**Metabolites detected by reverse-phase negative-mode LC-MS in human colostrum (rows 1–136 of 273)**

Human colostrum from mothers who were obese or of normal weight before pregnancy was sampled three days after term birth and profiled by untargeted LC-MS/MS. This list covers reverse-phase chromatography with negative-ion electrospray, which captures fatty acids, oxylipins, sulfated conjugates, steroid sulfates and many organic acids. It records which compounds were identified across all samples and carries no quantities.

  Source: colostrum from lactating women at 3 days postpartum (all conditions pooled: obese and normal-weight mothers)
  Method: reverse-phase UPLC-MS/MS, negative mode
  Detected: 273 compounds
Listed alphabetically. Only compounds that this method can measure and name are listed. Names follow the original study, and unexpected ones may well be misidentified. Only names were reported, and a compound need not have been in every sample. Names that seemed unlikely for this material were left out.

1,3,7-Trimethyluric acid; 1,3-Dimethyluric acid; 1,5-Anhydroglucitol; 1,7-Dimethyluric acid; 1-Methylguanine; 1-Methylguanosine; 1-Methyluric acid; 10-Hydroxystearic acid; 12,13-DiHOME; 12-HEPE; 12-HETE; 12-HHTrE; 13-HODE or 9-HODE; 16-Hydroxyhexadecanoic acid; 16alpha-Hydroxy-DHEA 3-sulfate; 2'-Fucosyllactose; 2'-O-Methyluridine.
2-Furoylglycine; 2-Hydroxy-3-methylpentanoic acid; 2-Hydroxybehenic acid; 2-Hydroxydecanedioic acid; 2-Hydroxydecanoic acid; 2-Hydroxyeicosanoic acid (tentative); 2-Hydroxyisocaproic acid; 2-Hydroxylauric acid; 2-Hydroxynervonic acid (tentative); 2-Hydroxyoctanoic acid; 2-Hydroxypalmitic acid; 2-Hydroxystearic acid; 2-Methylcitric acid or Homocitric acid; 2-Methylguanosine; 3,7-Dimethyluric acid; 3-Hydroxy-2-oxindole; 3-Hydroxydecanoic acid.
3-Hydroxydodecanoic acid; 3-Hydroxyhexadecanoic acid; 3-Hydroxyhexanoic acid; 3-Hydroxyhippuric acid; 3-Hydroxyisovaleric acid; 3-Hydroxymyristic acid; 3-Hydroxyoctanoic acid; 3-Hydroxypyridine sulfate; 3-Hydroxysebacic acid; 3-Indoleglyoxylic acid; 3-Methoxycatechol sulfate; 3-Methyl-2-oxobutanoic acid; 3-Methyl-2-oxovaleric acid; 3-Methylxanthine; 4-Allylpyrocatechol sulfate; 4-Ethylphenyl sulfate; 4-Hydroxybenzaldehyde.
4-Hydroxybenzoic acid; 4-Hydroxycinnamic acid; 4-Hydroxyhippuric acid; 4-Hydroxymandelic acid; 4-Hydroxyphenylacetic acid; 4-Hydroxyphenyllactic acid; 4-Hydroxyphenylpyruvic acid; 4-Methylcatechol sulfate; 4-Pyridoxic acid; 4-Vinylphenol sulfate; 5-Hydroxydecanoic acid; 5-Hydroxyhexanoic acid; 5-Methyluridine; 5alpha-Androstane-3alpha,17beta-diol monosulfate; 5alpha-Pregnane-3beta,20alpha-diol disulfate; 5alpha-Pregnane-3beta,20alpha-diol monosulfate; 5alpha-Pregnane-3beta,20beta-diol monosulfate.
5alpha-Pregnane-diol disulfate; 6-Oxopiperidine-2-carboxylic acid; 6-Phosphogluconic acid; 8-Hydroxyoctanoic acid; 9,10-DiHOME; 9,10-Dihydroxystearic acid; 9,12,13-TriHOME; 9-Hydroxystearic acid; 9-OxoODE; Acesulfame; Acetaminophen; Acetaminophen glucuronide; Acetaminophen sulfate; Acisoga; Aconitic acid; Androstenediol disulfate; Androsterone sulfate.
Arachidic acid; Arachidonic acid; Azelaic acid; Behenic acid (tentative); Benzoic acid; beta-Hydroxyisovalerylglycine; Biopterin; Butyric acid; C-Glycosyltryptophan; cAMP; Capric acid; Caproic acid; Caprylic acid; Catechol sulfate; Citric acid; CMPF; Cortisone.
Cyclo(Pro-Tyr); Cysteinesulfinic acid; Daidzein; Dehydroepiandrosterone sulfate; Deoxyuridine; Dihydrothymine; Dihydrouracil; Dihydrouridine; Docosahexaenoic acid; Dodecanedioic acid; Dopamine 3-O-sulfate; Enterolactone sulfate; EPA; Ethyl beta-D-glucopyranoside; FA 10:1; FA 10:1 (tentative); FA 11:1.
FA 12:1; FA 12:1 (tentative); FA 14:1; FA 16:2; FA 17:1; FA 18:1; FA 18:3; FA 19:1; FA 20:1; FA 20:2; FA 20:3; FA 22:1; FA 22:2; FA 22:3; FA 22:4; FA 22:5; FA 24:6.

Many entries reflect what the mothers ate or took, passed into milk. Examples are acetaminophen with its glucuronide and sulfate, the sweetener acesulfame, caffeine-derived methylxanthines and methyluric acids, and the soy isoflavones daidzein and genistein. Sulfated pregnane and androstane steroids are also detected, consistent with hormones left over from late pregnancy. Free fatty acids, monoacylglycerols and hydroxylated fatty acids make up a large part of the list, as expected from milk fat.